Positive-mode metabolite profile of feces from healthy C57BL/6 mice

Fecal pellets were collected from untreated C57BL/6 mice. They served as the healthy controls in a study of chronic dextran sulfate sodium (DSS) colitis and its treatment with extracellular vesicles from Bacillus subtilis strain 168. Metabolites were extracted in methanol/water and surveyed by untargeted reversed-phase LC-MS in positive ion mode, with names assigned by database matching.

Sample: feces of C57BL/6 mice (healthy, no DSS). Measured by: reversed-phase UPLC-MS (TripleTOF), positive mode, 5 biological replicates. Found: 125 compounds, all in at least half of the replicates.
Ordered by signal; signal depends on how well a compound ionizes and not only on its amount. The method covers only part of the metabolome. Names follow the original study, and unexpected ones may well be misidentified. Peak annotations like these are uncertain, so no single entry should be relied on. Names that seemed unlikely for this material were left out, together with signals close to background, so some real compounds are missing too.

| Rank | Compound |
| --- | --- |
| 1 | LPC 16:0 |
| 2 | LPC 18:0 |
| 3 | LPE 16:0 |
| 4 | LPC 18:1 |
| 5 | Urobilin |
| 6 | LPC 18:2 |
| 7 | MG 18:1 |
| 8 | MG 18:2 |
| 9 | LPC 17:0 |
| 10 | 7-Hydroxy-3-oxocholanoic acid |
| 11 | Nicotinic acid |
| 12 | Hyocholic acid |
| 13 | Oleic acid |
| 14 | FA 18:2 |
| 15 | 7-Ketodeoxycholic acid |
| 16 | Hypoxanthine |
| 17 | Sphingosine |
| 18 | LPC 16:1 |
| 19 | LPC 15:0 |
| 20 | Oleoyl ethanolamide |
| 21 | Phytosphingosine |
| 22 | Stearoyl ethanolamide |
| 23 | Chenodeoxycholic acid |
| 24 | LPC 20:3 |
| 25 | Sphinganine |
| 26 | PC 18:2_18:2 |
| 27 | Palmitoylethanolamide |
| 28 | beta-Sitosterol |
| 29 | Kynurenic acid |
| 30 | LPC 14:0 |
| 31 | Leu-Pro |
| 32 | MG 16:0 |
| 33 | Deoxycholic acid |
| 34 | LPC 20:4 |
| 35 | Leu-Val |
| 36 | Tryptophan |
| 37 | Proline |
| 38 | Guanine |
| 39 | 3,7-Dihydroxy-12-oxocholanoic acid |
| 40 | MG 18:0 |
| 41 | gamma-Glu-Leu |
| 42 | Pyroglutamic acid |
| 43 | Thiamine |
| 44 | LPC 22:6 |
| 45 | Taurodeoxycholic acid |
| 46 | Deoxyinosine |
| 47 | 5-Aminovaleric acid betaine |
| 48 | Cholic acid |
| 49 | Glu-Phe |
| 50 | Citrulline |
| 51 | Tyrosine |
| 52 | Cer 18:1;O2/16:0 |
| 53 | Xanthine |
| 54 | Ile-Leu |
| 55 | Adenine |
| 56 | Deoxyadenosine |
| 57 | Urocanic acid |
| 58 | Indole-3-acetic acid |
| 59 | N1-Acetylspermidine |
| 60 | Leu-Leu |
| 61 | Succinic acid |
| 62 | gamma-Glu-Val |
| 63 | Gly-Leu |
| 64 | Guanosine |
| 65 | 12,13-DiHOME |
| 66 | gamma-Glu-Tyr |
| 67 | N-Acetylglutamic acid |
| 68 | Deoxyguanosine |
| 69 | Leu-Lys |
| 70 | SPB 16:0;O2 |
| 71 | Alanine |
| 72 | Trp-Pro |
| 73 | Glutamine |
| 74 | LPE 22:6 |
| 75 | FA 16:1 |
| 76 | Carnitine |
| 77 | Tyr-Pro |
| 78 | Lysine |
| 79 | Ser-Leu |
| 80 | Glycerophosphocholine |
| 81 | Threonine |
| 82 | N-Acetylglucosamine |
| 83 | dAMP |
| 84 | Indole-3-carboxylic acid |
| 85 | CAR 14:0 |
| 86 | Cytosine |
| 87 | Gly-Phe |
| 88 | Trimethylamine |
| 89 | N1,N12-Diacetylspermine |
| 90 | Histidine |
| 91 | N6-Acetyllysine |
| 92 | alpha-Tocopherol |
| 93 | Daidzein |
| 94 | Aspartic acid |
| 95 | Phe-Glu |
| 96 | Leu-Trp |
| 97 | Thymidine |
| 98 | Val-Phe |
| 99 | dGMP |
| 100 | Glu-Ile |
| 101 | Xanthurenic acid |
| 102 | N8-Acetylspermidine |
| 103 | Trp-Val |
| 104 | Thr-Leu |
| 105 | Val-Lys |
| 106 | Ser-Tyr |
| 107 | Ala-Pro |
| 108 | Lys-Pro |
| 109 | Leu-Arg |
| 110 | Pro-Val |
| 111 | His-Leu |
| 112 | Ser-Phe |
| 113 | PE 18:1_18:1 |
| 114 | Ile-Trp |
| 115 | Phosphocholine |
| 116 | Phe-Phe |
| 117 | Phe-Val |
| 118 | Pro-Lys |
| 119 | Biotin |
| 120 | Corticosterone |
| 121 | Thr-Trp |
| 122 | Genistein |
| 123 | Tyr-Ile |
| 124 | PE O-16:1/20:4 |
| 125 | Phenylacetic acid |

Lysophosphatidylcholines and LPE 16:0 lead the list, followed by urobilin from bilirubin breakdown by gut bacteria, monoacylglycerols and a range of primary and microbially modified bile acids. Sphingoid bases, N-acylethanolamines, short peptides and nucleobases are also detected. Soy isoflavones such as daidzein and genistein most likely come from the chow.